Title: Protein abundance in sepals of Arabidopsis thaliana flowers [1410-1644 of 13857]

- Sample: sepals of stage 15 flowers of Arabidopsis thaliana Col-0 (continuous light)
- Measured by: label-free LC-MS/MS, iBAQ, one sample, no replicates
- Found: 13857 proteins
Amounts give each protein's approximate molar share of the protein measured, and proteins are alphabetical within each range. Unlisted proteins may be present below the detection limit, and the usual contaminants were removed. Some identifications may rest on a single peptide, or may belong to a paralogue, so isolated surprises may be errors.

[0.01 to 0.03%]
- AAE15, Long-chain-fatty-acid--[acyl-carrier-protein] ligase AEE15, chloroplastic
- AAE7, Acetate/butyrate--CoA ligase AAE7, peroxisomal
- ABCE2, ABC transporter E family member 2
- ABCI6, ABC transporter I family member 6, chloroplastic
- ACA8, Calcium-transporting ATPase 8, plasma membrane-type
- ACLA-1, ATP-citrate synthase alpha chain protein 1
- ACO4, 1-aminocyclopropane-1-carboxylate oxidase 4
- ADK2, Adenosine kinase 2
- AHB2, Anaerobic nitrite reductase AHB2
- AIG2B, Protein AIG2 B
- AIG2LB, AIG2-like protein B
- AIP1-2, Actin-interacting protein 1-2
- AIR3, Subtilisin-like protease SBT5.3
- APS1, ATP sulfurylase 1, chloroplastic
- APS2, ATP sulfurylase 2
- ASNAP2, Alpha-soluble NSF attachment protein 2
- At1g02816, Uncharacterized protein
- At1g04040, At1g04040/F21M11_2
- At1g08160, Uncharacterized protein At1g08160
- At1g12010, 1-aminocyclopropane-1-carboxylate oxidase 3
- At1g18070, T10F20.8 protein
- At1g20050, Probable 3-beta-hydroxysteroid-Delta(8),Delta(7)-isomerase
- At1g23440, (thale cress) hypothetical protein
- At1g29140, Uncharacterized protein At1g29140
- AT1G29250
- At1g44820, At1g44820
- At1g48610, Putative DNA-binding protein At1g48610
- At1g55265, Uncharacterized protein
- AT1G56050
- At1g65270, ER membrane protein complex subunit 10
- AT1G74910
- At1g79010, NADH dehydrogenase [ubiquinone] iron-sulfur protein 8-A, mitochondrial
- At1g80480, CobW C-terminal domain-containing protein
- At2g03510, Expressed protein
- At2g20760, Clathrin light chain 1
- At2g21960, Expressed protein
- At2g24280, Alpha/beta-Hydrolases superfamily protein
- At2g29340, Tropinone reductase homolog At2g29340
- AT2G32090
- At2g35410, Putative chloroplast RNA binding protein
- At2g40020, Nucleolar histone methyltransferase-related protein
- At2g40660, Nucleic acid-binding, OB-fold-like protein
- At2g44640, Expressed protein
- At3g03270, (thale cress) hypothetical protein
- At3g07680, Transmembrane emp24 domain-containing protein p24beta2
- At3g15090, AT3g15090/K15M2_24
- At3g18410, NADH dehydrogenase [ubiquinone] 1 beta subcomplex subunit 10-B
- At3g20790, NAD(P)-binding Rossmann-fold superfamily protein
- AT3G23570
- At3g28840, DUF1216 domain-containing protein
- At3g43540, Initiation factor 4F subunit (DUF1350)
- At3g58140, Phenylalanine--tRNA ligase, chloroplastic/mitochondrial
- AT3G59870
- At3g62360, Uncharacterized protein At3g62360
- At3g62790, NADH dehydrogenase [ubiquinone] iron-sulfur protein 5-B
- At4g00585, Transmembrane protein
- At4g08520, Coatomer subunit zeta-3
- At4g10480, Nascent polypeptide-associated complex subunit alpha-like protein 4
- At4g18596, Pollen-specific protein-like At4g18596
- At4g18810, NAD(P)-binding Rossmann-fold superfamily protein
- At4g22670, FAM10 family protein At4g22670
- At4g24350, Phosphorylase superfamily protein
- At4g24780, Probable pectate lyase 18
- At4g27585, Band 7 domain-containing protein
- At4g27700, Rhodanese-like domain-containing protein 14, chloroplastic
- At4g28706, PfkB-like carbohydrate kinase family protein
- At4g30220, Probable small nuclear ribonucleoprotein F
- At4g36750, Probable NAD(P)H dehydrogenase (quinone) FQR1-like 2
- At4g39480, Alkane hydroxylase MAH1-like
- At5g02560, Probable histone H2A.4
- At5g08100, Isoaspartyl peptidase/L-asparaginase 1
- AT5G08540
- At5g11810, Uncharacterized protein
- At5g14590, Isocitrate dehydrogenase [NADP], chloroplastic/mitochondrial
- At5g18250, Transmembrane protein
- At5g18420, CCR4-NOT transcription complex subunit 11
- At5g19580, Uncharacterized protein
- At5g19860, Uncharacterized protein
- At5g21105, L-ascorbate oxidase
- AT5G25757
- At5g39410, Probable mitochondrial saccharopine dehydrogenase-like oxidoreductase At5g39410
- At5g42850, Thioredoxin-like protein Clot
- At5g43830, DUF3700 domain-containing protein
- At5g47840, Adenylate kinase 2, chloroplastic
- AT5G47860
- At5g53850, Probable bifunctional methylthioribulose-1-phosphate dehydratase/enolase-phosphatase E1
- At5g61820, Stress up-regulated Nod 19 protein
- At5g63680, Pyruvate kinase
- At5g64250, Uncharacterized protein
- ATHX, Thioredoxin X, chloroplastic
- BETAB-AD, Beta-adaptin-like protein B
- BOLA4, Protein BOLA4, chloroplastic/mitochondrial
- BPA1, Binding partner of ACD11 1
- CAP1, Cyclase-associated protein 1
- CCR1, Cinnamoyl-CoA reductase 1
- CHLI1, Magnesium-chelatase subunit ChlI-1, chloroplastic
- CLB, Calcium-dependent lipid-binding protein
- CLPP2, ATP-dependent Clp protease proteolytic subunit 2, mitochondrial
- CSLG2, Cellulose synthase-like protein G2
- CYP18-2, Peptidyl-prolyl cis-trans isomerase CYP18-2
- CYP19-2, Peptidyl-prolyl cis-trans isomerase CYP19-2
- CYP19-4, Peptidyl-prolyl cis-trans isomerase CYP19-4
- CYS6, Cysteine proteinase inhibitor 6
- CYTB5-B, Cytochrome b5 isoform B
- DAPF, Diaminopimelate epimerase, chloroplastic
- DEGP8, Protease Do-like 8, chloroplastic
- DEK3, DEK domain-containing chromatin-associated protein 3
- DHS2, Phospho-2-dehydro-3-deoxyheptonate aldolase 2, chloroplastic
- DIR1, Putative lipid-transfer protein DIR1
- DOF2.4, Dof zinc finger protein DOF2.4
- DPE1, 4-alpha-glucanotransferase DPE1, chloroplastic/amyloplastic
- DRP2B, Dynamin-2B
- ECH2, Enoyl-CoA hydratase 2, peroxisomal
- EGY2, Probable zinc metalloprotease EGY2, chloroplastic
- EIF4A3, Eukaryotic initiation factor 4A-III homolog
- EMB1027, Arginine--tRNA ligase, chloroplastic/mitochondrial
- emb2734
- EXLA1, Expansin-like A1
- FAX3, Protein FATTY ACID EXPORT 3, chloroplastic
- FBA4, Fructose-bisphosphate aldolase 4, cytosolic
- FFC, Signal recognition particle subunit SRP54, chloroplastic
- FIB1, rRNA 2'-O-methyltransferase fibrillarin 1
- FLA2, Fasciclin-like arabinogalactan protein 2
- FPS1, Farnesyl pyrophosphate synthase 1, mitochondrial
- FTSZ2-2, Cell division protein FtsZ homolog 2-2, chloroplastic
- FYPP3, Phytochrome-associated serine/threonine-protein phosphatase 3
- GASA10, Gibberellin-regulated protein 10
- GBSS1, Granule-bound starch synthase 1, chloroplastic/amyloplastic
- GC1, Epimerase family protein SDR39U1 homolog, chloroplastic
- GGCT2;3, Gamma-glutamylcyclotransferase 2-3
- GGT1, Glutathione hydrolase 1
- GLP5A, Germin-like protein subfamily 1 member 20
- GLTP1, Glycolipid transfer protein 1
- GLYR2, Glyoxylate/succinic semialdehyde reductase 2, chloroplastic
- HCAR, 7-hydroxymethyl chlorophyll a reductase, chloroplastic
- HCF173, Protein HIGH CHLOROPHYLL FLUORESCENCE PHENOTYPE 173, chloroplastic
- HIPP25, Heavy metal-associated isoprenylated plant protein 25
- HISN4, Imidazole glycerol phosphate synthase hisHF, chloroplastic
- HSK, Homoserine kinase
- IBR3, Probable acyl-CoA dehydrogenase IBR3
- IMDH1, 3-isopropylmalate dehydrogenase 1, chloroplastic
- IPS1, Inositol-3-phosphate synthase isozyme 1
- ISPH, 4-hydroxy-3-methylbut-2-enyl diphosphate reductase, chloroplastic
- ISS1, Aromatic aminotransferase ISS1
- JAL5, Jacalin-related lectin 5
- KDSA1, 2-dehydro-3-deoxyphosphooctonate aldolase 1
- KPNB1, Importin subunit beta-1
- LHCA6, Photosystem I chlorophyll a/b-binding protein 6, chloroplastic
- LIR1, Light-regulated protein 1, chloroplastic
- LOX1, Linoleate 9S-lipoxygenase 1
- LPA3, Protein LPA3
- LRX5, Leucine-rich repeat extensin-like protein 5
- LTPG13, Non-specific lipid transfer protein GPI-anchored 13
- MAP1B, Methionine aminopeptidase 1B, chloroplastic
- MDAR4, Monodehydroascorbate reductase 4, peroxisomal
- MES2, Methylesterase 2
- MFP1, MAR-binding filament-like protein 1
- MS2, 5-methyltetrahydropteroyltriglutamate--homocysteine methyltransferase 2
- MSI4, WD-40 repeat-containing protein MSI4
- MUR1, GDP-mannose 4,6 dehydratase 2
- ndhH, NAD(P)H-quinone oxidoreductase subunit H, chloroplastic
- ndhI, NAD(P)H-quinone oxidoreductase subunit I, chloroplastic
- ndhO, NAD(P)H-quinone oxidoreductase subunit O, chloroplastic
- OEP24B, Outer envelope pore protein 24B, chloroplastic
- OOP, Organellar oligopeptidase A, chloroplastic/mitochondrial
- P4H4, Probable prolyl 4-hydroxylase 4
- PAA1, Proteasome subunit alpha type-6-A
- PAP10, Purple acid phosphatase 10
- PATL3, Patellin-3
- PDCB1, PLASMODESMATA CALLOSE-BINDING PROTEIN 1
- PDIL1-2, Protein disulfide isomerase-like 1-2
- PDIL2-3, Protein disulfide-isomerase 2-3
- PDS, 15-cis-phytoene desaturase, chloroplastic/chromoplastic
- PGRL1A, PGR5-like protein 1A, chloroplastic
- PGRL1B, PGR5-like protein 1B, chloroplastic
- PHB2, Prohibitin-2, mitochondrial
- PHB6, Prohibitin-6, mitochondrial
- PLDDELTA, Phospholipase D delta
- PMD2, Peroxisomal and mitochondrial division factor 2
- PME44, Probable pectinesterase/pectinesterase inhibitor 44
- PNSL1, Photosynthetic NDH subunit of lumenal location 1, chloroplastic
- PORC, Protochlorophyllide reductase C, chloroplastic
- PP2AA1, Serine/threonine-protein phosphatase 2A 65 kDa regulatory subunit A alpha isoform
- PPD3, PsbP domain-containing protein 3, chloroplastic
- PPI1, Proton pump-interactor 1
- PTP1, Protein-tyrosine-phosphatase PTP1
- PURA1, Transcription factor Pur-alpha 1
- RAD23C, Ubiquitin receptor RAD23c
- RBG2, Glycine-rich RNA-binding protein 2, mitochondrial
- RBG5, Glycine-rich RNA-binding protein 5, mitochondrial
- RBG8, Glycine-rich RNA-binding protein 8
- RPL13D, Large ribosomal subunit protein eL13x
- RPL18B, Large ribosomal subunit protein eL18y
- rpl20, Large ribosomal subunit protein bL20c
- rpl23-A, Large ribosomal subunit protein uL23cz/uL23cy
- RPL24B, Large ribosomal subunit protein eL24y
- RPL29, Large ribosomal subunit protein uL29c
- RPL37C, Large ribosomal subunit protein eL37x
- RPN8A, 26S proteasome non-ATPase regulatory subunit 7 homolog A
- RPP1B, Large ribosomal subunit protein P1z
- rps18, Small ribosomal subunit protein bS18c
- RPS3AA, Small ribosomal subunit protein eS1z
- RPS6, Small ribosomal subunit protein bS6c
- RTNLB3, Reticulon-like protein B3
- SAL1, 3'(2'),5'-bisphosphate nucleotidase 1
- SBT1.8, Subtilisin-like protease SBT1.8
- SCPL29, Serine carboxypeptidase-like 29
- SEC13A, Protein transport protein SEC13 homolog A
- SEC13B, Protein transport protein SEC13 homolog B
- SEC23F, Protein transport protein SEC23 F
- SECA1, Protein translocase subunit SECA1, chloroplastic
- SGT1B, Protein SGT1 homolog B
- SOUL-1
- SSU3, 3-isopropylmalate dehydratase small subunit 3
- TAT, Tyrosine aminotransferase
- TGD2, Protein TRIGALACTOSYLDIACYLGLYCEROL 2, chloroplastic
- THI1, Thiamine thiazole synthase, chloroplastic
- TIC40, Protein TIC 40, chloroplastic
- TIF3A1, Eukaryotic translation initiation factor 3 subunit A
- TIF3C1, Eukaryotic translation initiation factor 3 subunit C
- TIP2-2, Probable aquaporin TIP2-2
- TMN3, Transmembrane 9 superfamily member 3
- TMN9, Transmembrane 9 superfamily member 9
- TOM40-1, Mitochondrial import receptor subunit TOM40-1
- TSA1, Tryptophan synthase alpha chain, chloroplastic
- UBP6, Ubiquitin carboxyl-terminal hydrolase 6
- UEV1D, Ubiquitin-conjugating enzyme E2 variant 1D
- UGT74E2, UDP-glycosyltransferase 74E2
- UREG, Urease accessory protein G
- VAMP721, Vesicle-associated membrane protein 721
- VHA-B2, V-type proton ATPase subunit B2
- VLN2, Villin-2
- XK2, Xylulose kinase 2
- XTH7, Probable xyloglucan endotransglucosylase/hydrolase protein 7
- ZDS1, Zeta-carotene desaturase, chloroplastic/chromoplastic